# Metabolites of untreated Chlorella sp. cells by positive-mode UHPLC-MS/MS

This is the untreated control culture of a Chlorella microalga. It comes from an experiment adding a bacterial extracellular carbonic anhydrase, an enzyme that interconverts CO2 and bicarbonate, to algal cultures to test effects on photosynthetic carbon fixation. Ground cells were extracted in cold acidified methanol and analysed by untargeted reverse-phase LC-MS in positive ion mode.

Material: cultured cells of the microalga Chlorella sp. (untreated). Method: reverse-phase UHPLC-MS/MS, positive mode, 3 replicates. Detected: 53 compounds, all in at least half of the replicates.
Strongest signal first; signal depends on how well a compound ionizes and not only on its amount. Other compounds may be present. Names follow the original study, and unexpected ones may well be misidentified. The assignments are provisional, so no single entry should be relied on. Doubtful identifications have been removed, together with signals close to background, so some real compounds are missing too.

1. Adenosine
2. Adenine
3. Choline
4. MG 18:3
5. Phenylalanine
6. Pyroglutamic acid
7. Nicotinamide
8. MG 16:0
9. Guanine
10. Valine
11. Proline
12. Tyrosine
13. Nicotinic acid
14. Glutamic acid
15. Uracil
16. Glutathione disulfide
17. 5'-Methylthioadenosine
18. Methionine sulfoxide
19. Maltose
20. LPA 16:0
21. Cytidine
22. DGTS 16:0_16:1
23. Pantothenic acid
24. Leu-Pro
25. Glutamine
26. Spermidine
27. Lysine
28. Oleic acid
29. Threonine
30. Glutathione
31. Methionine
32. DGTS 16:0_18:2
33. Citrulline
34. Pro-Leu
35. MG 18:1
36. GMP
37. Aspartic acid
38. Inosine
39. Xanthine
40. LPG 18:1
41. Val-Phe
42. Leu-Ala
43. CMP
44. NMN
45. N-Acetylglutamic acid
46. Pheophorbide A
47. NADP+
48. Asparagine
49. Glucose 6-phosphate
50. Phosphoenolpyruvic acid
51. UMP
52. dAMP
53. cis-Aconitic acid

Adenosine and adenine lead the list, followed by choline and a broad set of free amino acids such as phenylalanine, valine, proline and tyrosine. The betaine lipid DGTS, a membrane lipid common in green algae, is detected. Both reduced glutathione and glutathione disulfide are present, along with the chlorophyll breakdown product pheophorbide A.